# Metabolites annotated in human serum by positive-mode reverse-phase LC-MS

Untargeted reverse-phase LC-MS in positive ionization mode was run on serum from healthy controls and from asthma patients. The patients were classed under two Traditional Chinese Medicine syndrome patterns, lung-qi deficiency and phlegm-dampness obstructing the lungs. This page gives the names annotated across all participants pooled, with no amounts.

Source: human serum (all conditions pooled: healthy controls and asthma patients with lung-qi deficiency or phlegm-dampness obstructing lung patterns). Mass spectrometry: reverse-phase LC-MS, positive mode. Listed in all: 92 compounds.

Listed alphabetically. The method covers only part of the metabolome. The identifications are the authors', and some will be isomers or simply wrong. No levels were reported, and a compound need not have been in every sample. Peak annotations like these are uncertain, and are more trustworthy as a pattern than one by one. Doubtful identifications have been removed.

1-Methylhistamine
3-Methylhistidine
5-Acetylamino-6-formylamino-3-methyluracil
5-Hydroxyindoleacetic acid
Arginine
Bilirubin
Biliverdin
Caffeine
CAR 10:0
CAR 12:0
CAR 14:0
CAR 16:0
CAR 18:0
CAR 18:1
CAR 2:0
CAR 3:0
CAR 4:0
CAR 5:0
CAR 6:0
CAR 8:0
Carnitine
Cer 18:1;O2/16:0
Cholesterol
Choline
CMPF
Creatinine
DG 16:0_18:1
DG 18:0_18:2
Glutamine
Gly-Phe
Gly-Val
Glycine
Glycocholic acid
Glycodeoxycholic acid
Hippuric acid
Histidine
Hypoxanthine
Indole-3-acetic acid
Indole-3-carboxaldehyde
Kynurenine
LPC 14:0
LPC 15:0
LPC 16:0
LPC 18:1
LPC 18:2
LPC 18:3
LPC 22:5
LPC O-16:0
LPC P-16:0
LPE 18:1
LPE 18:2
LPE 20:4
LPE 22:6
Methionine
N1-Methyl-2-pyridone-5-carboxamide
N2,N2-Dimethylguanosine
Nicotinamide
Ornithine
Palmitamide
Pantothenic acid
PC 16:0_18:2
PC 16:0_18:3
PC 16:0_22:6
PC 18:0_18:2
PC 18:0_20:4
PC 18:0_22:6
PC 18:1_18:1
PC 18:1_20:3
PC 18:2_18:2
PC O-16:0/20:4
PC O-16:0_22:6
PE 16:0_18:2
PE P-18:0/20:4
PE P-18:0_22:6
Phenylacetylglutamine
Phenylalanine
PI 18:0_20:4
Pro-Leu
Pro-Phe
Proline
S1P
Serotonin
SM 18:1;O2/22:0
SM 18:1;O2/24:1
Sphinganine
Theobromine
Trimethylamine N-oxide
Tryptophan
Tyrosine
Uracil
Uric acid
Valine

Positive mode picks up a series of acylcarnitines, from acetylcarnitine (CAR 2:0) to long-chain species. It also detects many choline- and ethanolamine-containing phospholipids and lysophospholipids, including ether and plasmalogen forms, along with sphingomyelins. Caffeine and theobromine reflect coffee, tea or cocoa intake, and trimethylamine N-oxide and phenylacetylglutamine are partly of gut-microbial origin.